Mannose 1-phosphate

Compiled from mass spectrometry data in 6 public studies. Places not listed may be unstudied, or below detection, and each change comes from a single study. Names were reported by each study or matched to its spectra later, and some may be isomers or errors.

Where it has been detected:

- cultured cells (Alexandrium pacificum) — 1 study
- whole body (Anopheles coluzzii with Plasmodium falciparum) — 1 study
- cultured cells (Candida glabrata) — 1 study
- brain (Eleutheronema tetradactylum) — 1 study
- cultured cells (Enterococcus faecalis) — 1 study
- cultured cells (Streptococcus pneumoniae) — 1 study

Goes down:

- Candida glabrata cells incubated in DMEM; ASN2 deletion vs wild type, both 3 h in DMEM: 18× (n=6)
- Streptococcus pneumoniae D39 cells grown in chemically defined medium; spxB lctO double mutant vs wild type: 7.5× (n=6)